Membrane lipids of untreated Pseudomonas aeruginosa PAK cells in Mueller-Hinton broth

Pseudomonas aeruginosa strain PAK was grown in cation-adjusted Mueller-Hinton broth to mid-log phase without antibiotic. After a further hour, cells were harvested at a matched optical density. Whole-cell lipids were then extracted and profiled by reverse-phase LC-MS. Like other Gram-negative bacteria, P. aeruginosa has an inner membrane built mainly from phosphatidylethanolamine (PE) and phosphatidylglycerol (PG), and an outer membrane whose outer leaflet is lipopolysaccharide anchored by lipid A.

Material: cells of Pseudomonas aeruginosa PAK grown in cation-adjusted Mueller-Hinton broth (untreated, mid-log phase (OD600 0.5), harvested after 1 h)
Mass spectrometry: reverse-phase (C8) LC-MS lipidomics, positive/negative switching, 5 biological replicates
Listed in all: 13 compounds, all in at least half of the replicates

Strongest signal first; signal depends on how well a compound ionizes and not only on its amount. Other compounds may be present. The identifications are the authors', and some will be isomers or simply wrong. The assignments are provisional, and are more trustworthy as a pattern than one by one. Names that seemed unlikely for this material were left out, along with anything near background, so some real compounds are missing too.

PE 16:0_18:1
PE 36:2
PE 16:1_16:1
PG 16:0_16:0
Stearic acid
Myristic acid
Palmitic acid
PG 16:0_16:1
FA 18:1
LPG 16:0
2-Hydroxylauric acid
PG 16:1_16:1
PG 18:0_18:1

Phosphatidylethanolamine and phosphatidylglycerol species with 16:0, 16:1, 18:0 and 18:1 chains account for most of the signal from the identified lipids.